Epicatechin 3-O-(3-O-methylgallate)

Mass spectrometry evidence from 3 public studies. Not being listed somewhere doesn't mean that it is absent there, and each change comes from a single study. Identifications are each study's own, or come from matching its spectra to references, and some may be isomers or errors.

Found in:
* leaf (Camellia sinensis)  2 studies
* leaf (Tetracera poggei)  1 study

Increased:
* white tea vs green tea processing [hot-water extracts of tea shoots (one bud with three leaves) of Camellia sinensis cultivar Fuding Dabaicha]: 2.2x (n=6)
* white tea vs black tea processing [hot-water extracts of tea shoots (one bud with three leaves) of Camellia sinensis cultivar Fuding Dabaicha]: 4.1x (n=6)
* 12 h withering vs fresh leaves [hot-water extracts of tea shoots (one bud with three leaves) of Camellia sinensis cultivar Fuding Dabaicha]: 3x (n=3)
* 24 h withering vs fresh leaves [hot-water extracts of tea shoots (one bud with three leaves) of Camellia sinensis cultivar Fuding Dabaicha]: 1.6x (n=3)
* white tea (36 h withering, dried) vs fresh leaves [hot-water extracts of tea shoots (one bud with three leaves) of Camellia sinensis cultivar Fuding Dabaicha]: 3.3x (n=3)

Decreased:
* black tea vs green tea processing [hot-water extracts of tea shoots (one bud with three leaves) of Camellia sinensis cultivar Fuding Dabaicha]: 1.9x (n=6)